# Metabolites in thalli of the liverwort Riccia beyrichiana from biological soil crust

Riccia beyrichiana is a rosette-forming thalloid liverwort of the family Ricciaceae that grows on bare, often acidic soil. Field-collected thalli from southern Sweden were cleaned of soil, frozen and extracted in aqueous methanol for untargeted LC-MS in negative ion mode, with compound names assigned automatically from fragment spectra.

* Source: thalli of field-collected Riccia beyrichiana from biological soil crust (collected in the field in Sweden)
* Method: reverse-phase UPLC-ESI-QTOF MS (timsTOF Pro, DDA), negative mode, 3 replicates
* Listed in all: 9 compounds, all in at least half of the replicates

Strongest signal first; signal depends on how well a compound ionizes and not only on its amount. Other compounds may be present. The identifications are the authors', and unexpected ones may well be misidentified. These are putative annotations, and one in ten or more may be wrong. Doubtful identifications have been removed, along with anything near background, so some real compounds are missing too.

* Luteolin 7,3'-diglucuronide
* Malic acid
* gamma-Glu-Glu
* Shikimic acid
* Asparagine
* Pyroglutamic acid
* Uridine
* FA 18:1
* Riboflavin

Luteolin 7,3'-diglucuronide leads, consistent with the flavone glucuronides known from Marchantiales. Shikimic acid, the precursor of aromatic amino acids and phenylpropanoids, is also prominent, alongside malic acid and the dipeptide gamma-glutamylglutamate.